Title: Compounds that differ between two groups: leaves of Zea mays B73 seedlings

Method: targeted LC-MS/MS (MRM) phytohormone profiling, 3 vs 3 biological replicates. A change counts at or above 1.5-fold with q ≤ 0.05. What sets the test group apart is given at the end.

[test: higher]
{"metabolite": "JA-Val", "fold change": "19x"}
{"metabolite": "Abscisic acid", "fold change": "12x"}
{"metabolite": "Jasmonoylisoleucine", "fold change": "10x"}
{"metabolite": "Jasmonic acid", "fold change": "8.7x"}
{"metabolite": "Tryptophan", "fold change": "7.8x"}
{"metabolite": "Tryptamine", "fold change": "2.9x"}
{"metabolite": "Phenylalanine", "fold change": "2.7x"}
{"metabolite": "2-Methylthio-cis-zeatin riboside", "fold change": "2.3x"}
{"metabolite": "Indoleacetylglycine", "fold change": "2.2x"}
{"metabolite": "Gibberellin A34", "fold change": "2.1x"}
{"metabolite": "Abscisic aldehyde", "fold change": "1.9x"}
{"metabolite": "cis-Zeatin O-glucoside riboside", "fold change": "1.8x"}

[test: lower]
{"metabolite": "Gibberellin A19", "fold change": "3.3x"}
{"metabolite": "Gibberellin A7", "fold change": "3.2x"}
{"metabolite": "Oxindole-3-acetic acid", "fold change": "2x"}

What differed: PEG-6000 osmotic stress (48 h) vs before treatment. Maize B73 seedlings were exposed to PEG-6000, an osmoticum that imposes drought-like water deficit, and their leaves were compared after 48 h with leaves sampled before treatment. A targeted panel of hormones and hormone precursors was quantified. Abscisic acid drives stomatal closure and other water-deficit responses, and the jasmonates are stress hormones.

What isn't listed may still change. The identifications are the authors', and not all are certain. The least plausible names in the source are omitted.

Abscisic acid rises about 12-fold, together with jasmonic acid and its isoleucine and valine conjugates, and the precursors tryptophan and phenylalanine. The gibberellin intermediate GA19 and the bioactive GA7 fall, in line with growth slowing under stress. The baseline was taken before treatment and not at a matched time, so two days of seedling development are also part of the difference.